**Liver metabolites of southern catfish fed 10% Candida utilis in place of fish meal versus a fish-meal diet (negative-mode LC-MS)**

Juvenile southern catfish (Silurus meridionalis) were fed for 56 days either a basal diet with 35% fish meal or the same diet with 10% of its fish meal replaced by Candida utilis. Candida utilis is a torula yeast used as single-cell protein in feeds. Livers were profiled by untargeted reverse-phase LC-MS in negative ion mode.

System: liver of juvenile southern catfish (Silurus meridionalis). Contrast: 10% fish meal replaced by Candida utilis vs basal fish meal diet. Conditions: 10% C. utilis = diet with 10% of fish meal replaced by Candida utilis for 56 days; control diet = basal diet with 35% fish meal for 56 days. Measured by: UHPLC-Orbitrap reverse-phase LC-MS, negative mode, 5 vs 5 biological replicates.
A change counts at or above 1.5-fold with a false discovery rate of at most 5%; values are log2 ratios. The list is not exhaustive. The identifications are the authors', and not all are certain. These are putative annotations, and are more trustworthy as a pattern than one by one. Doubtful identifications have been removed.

Of 99 compounds compared, 3 were higher and 1 lower in “10% C. utilis” than in “control diet”.

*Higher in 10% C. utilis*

| name | log2 fold change | same direction in |
| --- | --- | --- |
| Fumaric acid | +1.1 | 5/5 |
| Malic acid | +0.8 | 5/5 |
| Xanthosine | +0.7 | 5/5 |

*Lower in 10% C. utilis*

| molecule | log2 fold change | same direction in |
| --- | --- | --- |
| Serine | -1.1 | 5/5 |

Fumarate and malate, adjacent intermediates of the citric acid cycle, are both higher with yeast, while serine is lower. The same shifts appear in fish given 20% or 30% replacement, but only partly at 40%, so the response does not scale simply with the amount of yeast.